## PC O-16:0_20:3

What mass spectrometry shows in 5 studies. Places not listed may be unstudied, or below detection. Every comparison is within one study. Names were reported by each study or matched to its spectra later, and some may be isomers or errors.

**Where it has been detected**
blood plasma (Homo sapiens)  3 studies
breast cancer xenograft (Homo sapiens with Mus musculus)  1 study
breast cancer xenograft (Homo sapiens with Mus musculus with Gallus gallus)  1 study
blood serum (Homo sapiens)  1 study